Small molecules detected in roots of Piper sarmentosum by negative-mode LC-MS

Piper sarmentosum is a medicinal and edible pepper relative and a source of the amide alkaloid piperlongumine. Roots from plants grown for four years in Guangdong were freeze-dried, ground and extracted in cold 70% methanol. Extracts were analysed by reverse-phase liquid chromatography with negative-ion tandem mass spectrometry.

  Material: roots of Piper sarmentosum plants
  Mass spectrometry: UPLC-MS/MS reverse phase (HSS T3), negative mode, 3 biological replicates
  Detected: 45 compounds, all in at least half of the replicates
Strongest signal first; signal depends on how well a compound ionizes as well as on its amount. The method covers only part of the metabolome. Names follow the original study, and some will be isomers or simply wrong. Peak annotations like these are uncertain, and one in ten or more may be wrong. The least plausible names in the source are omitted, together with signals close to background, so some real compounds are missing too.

  LPE 18:2
  Citric acid
  LPE 18:3
  FA 18:2
  Palmitic acid
  Gluconic acid
  UDP-glucose
  13-HODE
  LPC 18:3
  Tryptophan
  Pyruvic acid
  LPE 18:0
  Malic acid
  3,4-Dihydroxybenzaldehyde
  Rhamnose
  FA 16:1
  Raffinose
  Xylose
  9,12,13-TriHOME
  Sinapic acid
  UDP-galactose
  Succinic acid
  Trp-Leu
  3-Dehydroquinic acid
  MGDG 18:3_18:3
  S-Adenosylhomocysteine
  Phenylalanine
  Glutamic acid
  AMP
  16-Hydroxyhexadecanoic acid
  Deoxycytidine
  13-OxoODE
  Tyr-Asp
  Asp-Tyr
  LPC 16:0
  LPE 16:0
  Sedoheptulose
  Tyr-Gly
  Glutathione
  Asn-Trp
  Glutathione disulfide
  N-trans-Feruloyloctopamine
  FAD
  Quercetin | found in 2 of 3
  Tyr-Phe

Lysophosphatidylethanolamine LPE 18:2 is the strongest signal, and several other LPE and LPC species follow. Both reduced glutathione and glutathione disulfide are detected, as is S-adenosylhomocysteine, the by-product of methyl transfer reactions.